== N-Acetyllactosamine ==

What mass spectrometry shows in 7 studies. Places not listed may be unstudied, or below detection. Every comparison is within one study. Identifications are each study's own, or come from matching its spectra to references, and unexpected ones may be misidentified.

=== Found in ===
- feces (Homo sapiens) | 2 studies
- colostrum (Bos taurus) | 1 study
- milk (Bos taurus) | 1 study
- blood serum (Homo sapiens) | 1 study
- feces (Mus musculus) | 1 study
- milk (Sus scrofa) | 1 study